Small molecules in first-milking colostrum of Holstein cows (positive-ion LC-MS)

Colostrum from the whole first milking after calving was sampled from Holstein dairy cows fed a standard total mixed ration without chromium supplementation. Methanol extracts were analysed by untargeted reversed-phase liquid chromatography–mass spectrometry in positive ion mode, which favours amino acids, amines, nucleosides and quaternary ammonium compounds. These animals formed the unsupplemented reference group of a study of prepartum chromium propionate feeding.

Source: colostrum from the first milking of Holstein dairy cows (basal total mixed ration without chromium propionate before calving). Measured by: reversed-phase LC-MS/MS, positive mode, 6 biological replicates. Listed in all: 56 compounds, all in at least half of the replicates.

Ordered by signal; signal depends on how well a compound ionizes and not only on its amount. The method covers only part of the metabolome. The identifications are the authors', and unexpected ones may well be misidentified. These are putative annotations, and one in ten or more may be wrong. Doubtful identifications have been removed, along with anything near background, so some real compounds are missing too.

Creatine
Betaine
Phosphocholine
Carnitine
Choline
Uracil
Nicotinamide
Creatinine
alpha-Lactose
3-Methyl-2-oxobutanoic acid
Pipecolic acid
Phenylalanine
Orotic acid
Isoleucine
Leu-Pro
4-Pyridoxic acid
Pyroglutamic acid
N-Acetylgalactosamine
Cytidine
CMP
N-Acetyllactosamine
Methionine
Uric acid
Glutamic acid
Lysine
Adenosine
Val-Pro
Guanine
Arginine
4-Acetamidobutanoic acid
Asparagine
Sphingosine
N6,N6,N6-Trimethyllysine
Ala-Val
gamma-Glu-Leu
Glutamine
Gly-Leu
Gly-Phe
Spermidine
Capric acid
Kynurenine
5'-Methylthioadenosine
Pro-Leu
GMP
1-Methyladenosine
Leu-Ala
Threonine
Phosphoethanolamine
Gly-Val
Retinol
FMN
Phenylacetylglutamine
Ala-Tyr
Ala-Trp
gamma-Glu-Tyr
Equol

The strongest signals come from creatine and a set of quaternary ammonium compounds: betaine, phosphocholine, carnitine and choline. Orotic acid, a pyrimidine precursor known to be characteristic of ruminant milk, is readily detected alongside lactose and N-acetyllactosamine. Equol, an isoflavone metabolite produced by microbes from dietary plant compounds, is also detected at low signal.